LPA 18:2

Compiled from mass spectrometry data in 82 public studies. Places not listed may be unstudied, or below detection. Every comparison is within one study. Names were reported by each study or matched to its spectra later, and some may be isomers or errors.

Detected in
• blood serum (Mus musculus): 13 studies
• blood plasma (Homo sapiens): 5 studies
• feces (Homo sapiens): 4 studies
• blood serum (Homo sapiens): 4 studies
• feces (Mus musculus): 3 studies
• cultured cells (Chlorella sp.): 2 studies
• liver (Mus musculus): 2 studies
• blood plasma (Mus musculus): 2 studies
• blood serum (Rattus norvegicus): 2 studies
• skin (Ahaetulla prasina): 1 study
• root (Arabidopsis thaliana): 1 study
• mycelium (Aspergillus fumigatus): 1 study
• jejunum (Bos grunniens): 1 study
• jejunum (Bos grunniens with Escherichia coli): 1 study
• jejunum (Bos grunniens with Escherichia coli with Pediococcus pentosaceus): 1 study
• cultured cells (Candida albicans): 1 study
• antler tip mesenchyme (Cervus nippon): 1 study
• leaf (Chimonobambusa quadrangularis): 1 study
• cultured cells (Chlorella): 1 study
• plant-based burger (Cicer arietinum with Beta vulgaris with Daucus carota with Allium cepa with Allium sativum with Avena sativa with Manihot esculenta): 1 study
• root (Cucurbita pepo): 1 study
• intestinal contents (Cyprinus carpio): 1 study
• hindgut (Cyprinus carpio): 1 study
• hindgut (Cyprinus carpio with Aeromonas hydrophila): 1 study
• blood serum (Felis catus): 1 study
• root (Glycine max): 1 study
• seed (Glycine max): 1 study
• stem (Glycine max): 1 study
• saliva (Homo sapiens): 1 study
• breast milk (Homo sapiens): 1 study
• A2780/DDP cells (Homo sapiens): 1 study
• shoot (Lavandula angustifolia): 1 study
• root (Medicago sativa): 1 study
• seed (Medicago truncatula): 1 study
• chondrocytes (Mus musculus): 1 study
• cecal contents (Mus musculus): 1 study
• oral squamous cell carcinoma (Mus musculus): 1 study
• gastrocnemius muscle (Mus musculus): 1 study
• heart left ventricle (Mus musculus): 1 study
• colon contents (Mus musculus): 1 study
• hepatocellular carcinoma (Mus musculus): 1 study
• skin (Mus musculus): 1 study
• heart (Mus musculus): 1 study
• brown adipose tissue (Mus musculus): 1 study
• leaf (Nicotiana tabacum with Bacillus velezensis): 1 study
• seedling (Oryza sativa): 1 study
• root (Prunus mume with Prunus persica): 1 study
• root (Prunus mume): 1 study
• liver (Rattus norvegicus): 1 study
• esophagus (Rattus norvegicus): 1 study
• blood plasma (Rattus norvegicus): 1 study
• flower (Salix songarica): 1 study
• leaf (Salix songarica): 1 study
• blood serum (Sus scrofa): 1 study
• sausage (Sus scrofa): 1 study
• liver (Sus scrofa): 1 study
• larva (Tenebrio molitor): 1 study
• anther (Triticum aestivum with Fusarium graminearum): 1 study
• fermented mung bean sour liquid (microbial community with Vigna radiata): 1 study
• compost (microbial community with Agaricus bisporus): 1 study

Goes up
• mung bean sour liquid, a traditionally fermented food; 12 h vs 1 h of fermentation: 2.1-fold (n=6)
• mung bean sour liquid, a traditionally fermented food; 24 h vs 1 h of fermentation: 2.2-fold (n=6)
• roots of Cucurbita pepo cv. Xinhu 105 seedlings; 200 mM NaCl vs water (1 day): 4.3-fold (n=3)
• preservative-free low-temperature pork sausage in natural porcine casing; storage at 20 °C for 8 days vs day 0: 3.3-fold (n=6)
• preservative-free low-temperature pork sausage in natural porcine casing; storage at 20 °C for 10 days vs day 0: 2.4-fold (n=6)
• preservative-free low-temperature pork sausage in natural porcine casing; storage at 20 °C for 12 days vs day 0: 3.3-fold (n=6)

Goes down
• EDTA blood plasma of adults; acute GvHD onset vs no GvHD, both after allogeneic stem cell transplant: 2.8-fold (n=12)
• EDTA blood plasma of adults; transplant recipients at acute GvHD onset vs healthy sibling donors: 2.4-fold (n=12)
• blood serum from adult men; COVID-19 vs healthy, in men: 2.4-fold (n=10)
• roots of Cucurbita pepo cv. Xinhu 105 seedlings; hydrogen-rich water vs water, both with 200 mM NaCl (1 day): 1.8-fold (n=3)
• roots of Glycine max plants at 85 days; high-protein low-oil substitution line vs Suinong14: 2.5-fold (n=6)
• roots of alfalfa (Medicago sativa) seedlings; 5 d rewatering after drought vs drought, cultivar Ganon 3: 2.2-fold (n=6)
• roots of alfalfa (Medicago sativa) seedlings; 7 d drought vs well watered, cultivar WL168: 2.1-fold (n=6)

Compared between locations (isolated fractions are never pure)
• Salix songarica; flower vs leaf, both from Shihezi: 6.1-fold higher (n=3)